# TG 18:2_18:3_22:6

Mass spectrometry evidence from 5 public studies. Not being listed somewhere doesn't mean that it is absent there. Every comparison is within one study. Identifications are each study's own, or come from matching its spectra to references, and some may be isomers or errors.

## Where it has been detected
liver (Mus musculus); 3 studies
kidney marrow (Danio rerio); 1 study
blood plasma (Homo sapiens); 1 study
testis (Mus musculus); 1 study